Darapladib and negative-ion lipids in mouse RANKL-induced osteoclasts

Mouse bone marrow-derived macrophages were differentiated into osteoclasts with RANKL for five days, with or without darapladib. Darapladib is a selective inhibitor of PLA2G7 (lipoprotein-associated phospholipase A2), an enzyme that removes the sn-2 acyl chain from platelet-activating factor and from oxidized phospholipids. Cell lipids were compared by reversed-phase LC-MS in negative ionization mode.

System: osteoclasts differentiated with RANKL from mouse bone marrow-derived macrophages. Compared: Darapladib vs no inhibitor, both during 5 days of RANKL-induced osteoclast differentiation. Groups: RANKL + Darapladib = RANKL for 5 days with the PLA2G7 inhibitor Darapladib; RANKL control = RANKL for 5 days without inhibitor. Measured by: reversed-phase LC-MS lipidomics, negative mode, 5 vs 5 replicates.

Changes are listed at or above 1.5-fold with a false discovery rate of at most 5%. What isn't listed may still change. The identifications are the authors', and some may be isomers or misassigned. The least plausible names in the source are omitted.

Of 47 compounds tested, 5 were higher and 3 lower in “RANKL + Darapladib” than in “RANKL control”.

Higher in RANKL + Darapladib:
molecule,fold,replicates agreeing,q
PG 18:0_18:1,2.8-fold,5/5,3e-05
PG 16:0_18:1,2.5-fold,5/5,3e-05
PG 18:1_18:2,2.1-fold,5/5,0.0002
PI 18:0_18:2,1.7-fold,5/5,0.02
PC 16:0_16:1,1.5-fold,5/5,0.003

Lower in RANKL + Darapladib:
metabolite,fold,replicates agreeing,q
FA 20:3,2.3-fold,5/5,0.01
FA 22:4,1.7-fold,5/5,0.005
FA 20:4,1.5-fold,5/5,0.01

Free arachidonic acid, adrenic acid (FA 22:4) and FA 20:3 are lower with the inhibitor, while several phosphatidylglycerol species and a PI 18:0_18:2 rise. That pattern fits reduced phospholipase-driven release of polyunsaturated fatty acids. Darapladib also slows osteoclast formation, so part of the difference may reflect less differentiated cells rather than direct loss of enzyme activity.